== PI 30:1 ==

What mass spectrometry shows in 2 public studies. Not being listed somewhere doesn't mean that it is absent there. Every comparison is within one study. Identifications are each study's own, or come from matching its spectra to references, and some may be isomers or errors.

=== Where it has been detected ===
cultured cells (Saccharomyces cerevisiae) [1 study]
cultured cells (Schizosaccharomyces pombe) [1 study]

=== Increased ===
cwh43 G753R mutant vs wild type [Schizosaccharomyces pombe cells]: 2.4× (n=4)